== Thr-Gly ==

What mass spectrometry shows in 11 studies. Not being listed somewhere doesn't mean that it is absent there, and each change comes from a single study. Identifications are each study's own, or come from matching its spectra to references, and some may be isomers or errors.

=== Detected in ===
- intestinal contents (Larimichthys crocea)	2 studies
- feces (Mus musculus)	2 studies
- whole body (Anopheles coluzzii with Plasmodium falciparum)	1 study
- HK-2 cells (Homo sapiens)	1 study
- liver (Mus musculus)	1 study
- cecal contents (Mus musculus)	1 study
- intestinal contents (Mus musculus)	1 study

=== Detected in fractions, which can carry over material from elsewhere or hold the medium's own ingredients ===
- cell suspension culture, soluble fraction (Arabidopsis thaliana)	1 study
- cultured cells, culture medium (Saccharomyces cerevisiae)	1 study